== Leaf metabolites of an Arabidopsis cytosolic enolase (los2) mutant compared with wild-type Col-0 ==

Enolase converts 2-phosphoglycerate to phosphoenolpyruvate in lower glycolysis. In Arabidopsis it is proposed to form a complex with phosphoglycerate mutase and pyruvate kinase that tethers mitochondria to chloroplasts. LOS2 encodes the main cytosolic enolase, and the los2 T-DNA insertion mutant was compared with wild-type Col-0 using mature rosette leaves of 35-day-old short-day plants harvested two hours into the light period. Polar extracts were profiled by GC-TOF-MS after derivatization.

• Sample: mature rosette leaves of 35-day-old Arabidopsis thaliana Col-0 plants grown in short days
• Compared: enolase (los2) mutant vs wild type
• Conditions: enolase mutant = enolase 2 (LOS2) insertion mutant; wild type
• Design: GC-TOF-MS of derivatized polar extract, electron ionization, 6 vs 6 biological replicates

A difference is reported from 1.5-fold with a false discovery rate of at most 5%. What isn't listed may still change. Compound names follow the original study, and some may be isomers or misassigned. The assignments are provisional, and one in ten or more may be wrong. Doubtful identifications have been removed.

Of 44 compounds compared, 2 were higher and 19 lower in “enolase mutant” than in “wild type”.

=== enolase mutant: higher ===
Molecule,Factor
Nicotinic acid,4.4×
Malic acid,1.8×

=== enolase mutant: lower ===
Compound,Factor
Asparagine,15×
Isocitric acid,15×
Phenylalanine,7.8×
Glycine,7.6×
Mannose,6.3×
Proline,5.7×
Fructose,4.4×
Valine,3.9×
Glucose,3.4×
Aspartic acid,3.1×
Glutamine,2.8×
Glutamic acid,2.7×
Tyrosine,2.3×
Tyramine,1.8×
Urea,1.8×
Lysine,1.8×
Fumaric acid,1.8×
Fucose,1.7×
Serine,1.6×

Decreases dominate and span several nitrogen-rich amino acids (asparagine, glutamine, glutamate, aspartate, glycine, proline), the aromatic amino acids phenylalanine and tyrosine, valine, free hexoses, and the TCA intermediates isocitrate and fumarate. Malate rises while these fall. Enolase mutants are known to grow poorly, so part of the shift may reflect smaller, slower-growing rosettes as well as the direct loss of glycolytic flux.